Escherichia coli BW25113 metabolite pools during growth on succinate versus glucose

Escherichia coli K-12 strain BW25113 was grown in M9 minimal medium with succinate or glucose as the sole carbon source and sampled in exponential phase by fast filtration. Succinate is a TCA-cycle intermediate, so growth on it requires gluconeogenesis to supply sugar phosphates. Metabolites were quantified by targeted HILIC LC-MS/MS with a 13C-labelled E. coli extract as internal standard.

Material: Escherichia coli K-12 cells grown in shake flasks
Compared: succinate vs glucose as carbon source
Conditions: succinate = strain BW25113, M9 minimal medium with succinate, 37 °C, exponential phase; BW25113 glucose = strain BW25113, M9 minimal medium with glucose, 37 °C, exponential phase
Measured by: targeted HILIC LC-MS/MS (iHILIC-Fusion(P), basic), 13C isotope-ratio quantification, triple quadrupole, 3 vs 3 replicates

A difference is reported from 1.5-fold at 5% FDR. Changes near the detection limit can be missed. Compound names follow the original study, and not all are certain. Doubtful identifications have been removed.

Of 74 compounds tested, 13 were higher and 6 lower in “succinate” than in “BW25113 glucose”.

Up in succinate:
Succinic acid | 900x, 3/3 agree
Pantothenic acid | 11x, 3/3 agree
N-Succinylglutamic acid | 11x, 3/3 agree
Malic acid | 7x, 3/3 agree
2-Oxoglutaric acid | 4.6x, 3/3 agree
Aspartic acid | 2.6x, 3/3 agree
Histidinol | 2.5x, 3/3 agree
2,3-Dihydroxy-3-methylvaleric acid | 2.2x, 3/3 agree
N-Succinyl-2-amino-6-ketopimelic acid | 2.1x, 3/3 agree
Ketoleucine | 2.1x, 3/3 agree
Adenosine | 1.8x, 3/3 agree
N-Acetylglutamic acid | 1.7x, 3/3 agree
Glutamic acid | 1.6x, 3/3 agree

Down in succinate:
Pentose phosphate | 3.4x, 3/3 agree
Isopentenyl pyrophosphate or Dimethylallyl pyrophosphate | 2.2x, 3/3 agree
Glucosamine phosphate | 1.8x, 3/3 agree
Guanine | 1.7x, 3/3 agree
Glutathione | 1.5x, 3/3 agree
Glycine | 1.5x, 3/3 agree

Succinate itself and the TCA intermediates malate and 2-oxoglutarate are higher, along with aspartate and glutamate, which derive from oxaloacetate and 2-oxoglutarate. Because succinate was the carbon source in the medium, part of its very large increase may come from medium left on the filter. Pentose phosphate is lower, consistent with gluconeogenic growth.